# Annotated metabolites in dried Arnica montana leaves

Dried leaves of Arnica montana, a European mountain herb in the daisy family, were extracted with aqueous ethanol. Nonpolar material was removed with hexane before UHPLC high-resolution mass spectrometry. The extract was one of many Asteraceae leaf extracts screened for compounds that inhibit dihydroorotate dehydrogenase of the parasite Leishmania major, an enzyme of pyrimidine synthesis. Only a small set of compounds annotated from standards and databases is reported.

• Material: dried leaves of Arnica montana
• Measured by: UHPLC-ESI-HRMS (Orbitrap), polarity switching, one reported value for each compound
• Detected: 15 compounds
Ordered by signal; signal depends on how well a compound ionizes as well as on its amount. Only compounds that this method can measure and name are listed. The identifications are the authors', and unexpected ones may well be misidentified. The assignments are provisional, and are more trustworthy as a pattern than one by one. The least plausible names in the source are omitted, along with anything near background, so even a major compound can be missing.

| rank | name |
| --- | --- |
| 1 | Quercitrin |
| 2 | Quinic acid |
| 3 | 1,5-Dicaffeoylquinic acid |
| 4 | 3,5-Dicaffeoylquinic acid |
| 5 | 4,5-Dicaffeoylquinic acid |
| 6 | Rutin |
| 7 | Quercetin |
| 8 | Quercetin 3-O-glucuronide |
| 9 | 5-O-Feruloylquinic acid |
| 10 | Methyl 5-O-caffeoylquinate |
| 11 | Methyl 4-O-caffeoylquinate |
| 12 | Kaempferol 3-O-rutinoside |
| 13 | Spiraeoside |
| 14 | Quercetin 3-O-arabinosyl-rhamnoside |
| 15 | Ferulic acid |

The list is dominated by quinic acid, caffeoylquinic acids and quercetin glycosides, with quercitrin and rutin among the strongest flavonoid signals. Positional isomers of dicaffeoylquinic acid share the same mass, so their individual assignments carry some uncertainty.